# TG 16:0_18:2_22:6

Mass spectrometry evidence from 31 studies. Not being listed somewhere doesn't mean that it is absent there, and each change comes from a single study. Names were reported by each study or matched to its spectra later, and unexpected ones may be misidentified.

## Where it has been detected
• liver (Mus musculus)	7 studies
• blood plasma (Homo sapiens)	6 studies
• heart (Mus musculus)	4 studies
• blood plasma (Mus musculus)	2 studies
• coelomic fluid (Azumapecten farreri)	1 study
• kidney marrow (Danio rerio)	1 study
• blood serum (Homo sapiens)	1 study
• gingiva (Homo sapiens)	1 study
• PANC-1 cells (Homo sapiens)	1 study
• skin wound (Mus musculus)	1 study
• skin (Mus musculus)	1 study
• colon (Mus musculus)	1 study
• milk (Mus musculus)	1 study
• renal proximal tubule cells (Mus musculus)	1 study
• kidney (Mus musculus)	1 study
• retina (Mus musculus)	1 study
• liver (Sus scrofa)	1 study

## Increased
• transient MCAO (5 days, control liposomes) vs sham, in brain hemisphere of adult male mice: 1.8-fold (n=5)
• methionine-choline deficient diet vs control diet, in liver of mice: 11-fold (n=6)

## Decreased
• two-hit HFpEF (high-fat diet + L-NAME) vs control, in heart tissue of mice: 1.9-fold (n=3)